## Phe-Tyr

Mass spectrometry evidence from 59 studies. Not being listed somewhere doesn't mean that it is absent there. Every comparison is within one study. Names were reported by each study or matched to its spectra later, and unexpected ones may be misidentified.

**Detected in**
- feces (Mus musculus) [10 studies]
- feces (Homo sapiens) [7 studies]
- saliva (Homo sapiens) [5 studies]
- cecal contents (Mus musculus) [3 studies]
- tumor-associated macrophages (Mus musculus) [2 studies]
- colon contents (Mus musculus) [2 studies]
- salivary gland (Aedes aegypti) [1 study]
- cultured cells (Aeromonas veronii) [1 study]
- cultured cells (Alexandrium pacificum) [1 study]
- abdomen (Apis mellifera) [1 study]
- fruiting body (Auricularia heimuer) [1 study]
- testis (Capra hircus) [1 study]
- pericarp (Capsicum annuum) [1 study]
- seed (Capsicum annuum) [1 study]
- placenta (Capsicum annuum) [1 study]
- calyx (Capsicum annuum) [1 study]
- fruit stalk (Capsicum annuum) [1 study]
- seed (Chenopodium formosanum) [1 study]
- seed (Chenopodium quinoa) [1 study]
- intestine (Ctenopharyngodon idella) [1 study]
- intestinal contents (Cyprinus carpio) [1 study]
- cultured cells (Escherichia coli) [1 study]
- cecal contents (Gallus gallus) [1 study]
- jejunal contents (Gallus gallus) [1 study]
- HCT116 cells (Homo sapiens) [1 study]
- blood plasma (Homo sapiens) [1 study]
- HEK293 cells (Homo sapiens) [1 study]
- diabetic foot ulcer (Homo sapiens with Staphylococcus aureus) [1 study]
- A549 cells (Homo sapiens) [1 study]
- A549 cells (Homo sapiens with Alphainfluenzavirus influenzae) [1 study]
- colorectum (Homo sapiens) [1 study]
- hepatocellular carcinoma (Mus musculus) [1 study]
- feces (Mus musculus with Saccharomyces boulardii) [1 study]
- intestinal contents (Mus musculus) [1 study]
- longissimus dorsi muscle (Ovis aries) [1 study]
- cecal contents (Rattus norvegicus) [1 study]
- feces (Rhinolophus ferrumequinum) [1 study]
- cultured cells (Staphylococcus aureus) [1 study]
- jejunum (Sus scrofa) [1 study]
- mycelium (Verticillium dahliae) [1 study]

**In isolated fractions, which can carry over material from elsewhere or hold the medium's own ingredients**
- cell suspension culture, soluble fraction (Arabidopsis thaliana) [1 study]
- cultured cells, culture medium (Enterococcus faecium) [1 study]

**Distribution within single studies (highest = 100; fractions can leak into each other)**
- Capsicum annuum: fruit stalk 100, calyx 90, pericarp 76, seed 60, down to placenta 49

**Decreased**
- Sphingomonas paucimobilis-conditioned vs uninoculated LB medium — LB broth culture supernatant for Sphingomonas paucimobilis — 30× (n=3)

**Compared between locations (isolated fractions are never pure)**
- placenta vs pericarp — Capsicum annuum — 1.6× lower (n=3)